3-Methyloxindole

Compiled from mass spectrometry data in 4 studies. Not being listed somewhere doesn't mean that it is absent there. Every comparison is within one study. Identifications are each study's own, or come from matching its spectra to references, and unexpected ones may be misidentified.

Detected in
- feces (Gallus gallus)	1 study
- urine (Homo sapiens)	1 study
- cecal content (Sus scrofa)	1 study
- feces (Sus scrofa)	1 study